**Metabolites in the graft-union stem of Prunus mume 'Longyan' grafted on Prunus mume rootstock**

The Japanese apricot cultivar 'Longyan' was grafted onto Prunus mume rootstock, a combination that produces shorter plants with shorter internodes and fewer nodes than the same scion on peach rootstock. Stem tissue around the graft interface was collected 125 days after grafting from greenhouse-grown potted plants. It was profiled by reverse-phase LC-MS in negative ion mode.

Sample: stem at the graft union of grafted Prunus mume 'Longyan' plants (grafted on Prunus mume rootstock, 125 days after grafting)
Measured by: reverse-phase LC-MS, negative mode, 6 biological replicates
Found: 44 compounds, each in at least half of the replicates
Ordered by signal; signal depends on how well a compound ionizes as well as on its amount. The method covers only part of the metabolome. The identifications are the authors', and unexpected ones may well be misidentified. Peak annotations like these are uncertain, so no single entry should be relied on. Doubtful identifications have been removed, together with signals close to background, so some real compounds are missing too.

1. Citric acid
2. Malic acid
3. Chlorogenic acid
4. Catechin
5. Gluconic acid
6. Procyanidin B1
7. Neochlorogenic acid
8. Protocatechuic acid
9. Aspartic acid
10. Tryptophan
11. Succinic acid
12. Pantothenic acid
13. Isoquercitrin
14. Phenylalanine
15. Naringenin
16. cis-Aconitic acid
17. Amygdalin
18. Salicylic acid
19. Glucose 6-phosphate
20. Threonine
21. Uracil
22. Ornithine
23. Uridine
24. 4-Hydroxycinnamic acid
25. Shikimic acid
26. Histidine
27. Glucuronic acid
28. Syringic acid
29. 2-Oxoglutaric acid
30. Serine
31. Fructose 1,6-bisphosphate
32. AMP
33. Gallic acid
34. Abscisic acid
35. ADP
36. Linoleic acid
37. 9,10-DiHOME
38. 3-Dehydroquinic acid
39. 2-Isopropylmalic acid
40. Citrulline
41. UDP-galactose
42. Kaempferol
43. Glycerol 3-phosphate
44. UDP-N-acetylglucosamine

Citric and malic acid lead the list, followed by the hydroxycinnamate chlorogenic acid and the flavan-3-ol catechin, then gluconic acid and procyanidin B1; these phenolics are typical of Prunus woody tissue. Amygdalin, the cyanogenic glycoside characteristic of the genus, is also detected. The sampled tissue spans the graft interface, so it may include both scion and rootstock material.